== Polar metabolites in red blood cells of young adult humans (negative-mode LC-MS) ==

Venous blood from healthy young adults was centrifuged gently to separate plasma from the red blood cell fraction, which was quenched in cold methanol. Polar metabolites were measured by hydrophilic-interaction LC-MS in negative ion mode. Mature red cells lack nuclei and mitochondria and rely on glycolysis and the pentose phosphate pathway for energy and reducing power.

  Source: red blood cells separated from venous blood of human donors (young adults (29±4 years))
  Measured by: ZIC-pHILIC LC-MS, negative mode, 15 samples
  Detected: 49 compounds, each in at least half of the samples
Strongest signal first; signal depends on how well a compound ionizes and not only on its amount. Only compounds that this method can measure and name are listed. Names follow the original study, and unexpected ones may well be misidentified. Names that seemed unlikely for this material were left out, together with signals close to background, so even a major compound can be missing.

  Diphosphoglyceric acid
  Uric acid
  1,5-Anhydroglucitol
  Glucose
  Glutamine
  Gluconic acid
  Glutamic acid
  Leucine
  UDP-glucose
  Isoleucine
  Taurine
  3-Phosphoglyceric acid
  Aspartic acid
  Indoxyl sulfate
  Citric acid
  Glucose 6-phosphate
  Lysine
  Malic acid
  UDP-N-acetylglucosamine
  Fructose 6-phosphate
  Methionine
  Uridine
  Creatinine
  Ornithine
  Chenodeoxycholic acid
  Asparagine
  Citramalic acid
  UMP
  Glutaric acid
  myo-Inositol
  Valine
  Glycochenodeoxycholic acid
  2-Oxoglutaric acid
  Glycerol 2-phosphate
  UDP-glucuronic acid
  6-Phosphogluconic acid
  Pentose phosphate
  GDP
  Serine
  Threonine
  Xanthine
  Proline
  N-Acetylaspartic acid
  UTP
  GMP
  Sedoheptulose 7-phosphate
  Glyceric acid
  Succinic acid
  Quinolinic acid

2,3-Bisphosphoglycerate, which red cells make from a glycolytic side branch to lower hemoglobin's oxygen affinity, tops the list, followed by uric acid, 1,5-anhydroglucitol and glucose. Glycolytic and pentose phosphate intermediates and UDP-sugars fit red cell metabolism. Bile acids and indoxyl sulfate are plasma solutes, and the fraction was neither washed nor spun hard, so some plasma and other blood cells are carried along.